Salt-induced changes in shoot metabolites of Lotus japonicus accession Gifu B-129

Gifu B-129 is the standard reference accession of the model legume Lotus japonicus. Seedlings in soil received nutrient solution with NaCl increased stepwise to 50, 100 and 150 mM every 4 days from day 8, alongside unsalted controls, for a total of 32 days. Pooled shoots were extracted, and their polar metabolites were measured by GC-TOF-MS.

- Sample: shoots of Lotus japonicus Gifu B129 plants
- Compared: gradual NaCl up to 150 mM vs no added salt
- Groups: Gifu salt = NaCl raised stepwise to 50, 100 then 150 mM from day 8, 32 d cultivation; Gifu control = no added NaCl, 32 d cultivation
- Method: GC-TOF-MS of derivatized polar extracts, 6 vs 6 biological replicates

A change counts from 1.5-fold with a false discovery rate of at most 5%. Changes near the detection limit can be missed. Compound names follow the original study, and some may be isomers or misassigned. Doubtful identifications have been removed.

Of 42 compounds tested, 6 were higher and 8 lower in “Gifu salt” than in “Gifu control”.

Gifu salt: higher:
- Proline: 12-fold, 2/2 agree
- Serine: 5.3-fold, 6/6 agree
- Gulonic acid: 4.7-fold, 6/6 agree
- 4-O-Methyl-myo-inositol: 3-fold, 6/6 agree
- Glycerophosphoglycerol: 1.8-fold, 6/6 agree
- Glucaric acid: 1.6-fold, 6/6 agree

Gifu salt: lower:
- Malonic acid: 3.9-fold, 6/6 agree
- beta-Alanine: 2.5-fold, 6/6 agree
- Succinic acid: 2.3-fold, 6/6 agree
- Fumaric acid: 2.2-fold, 6/6 agree
- Orotic acid: 1.9-fold, 6/6 agree
- 4-Hydroxycinnamic acid: 1.9-fold, 6/6 agree
- Glutamic acid: 1.8-fold, 6/6 agree
- Phosphate: 1.7-fold, 6/6 agree

Proline and serine lead the increases, with gulonic acid and ononitol also higher under salt. Malonic acid, beta-alanine, succinic and fumaric acid, glutamic acid and phosphate are lower, a pattern of organic-acid and phosphate decline alongside osmolyte accumulation.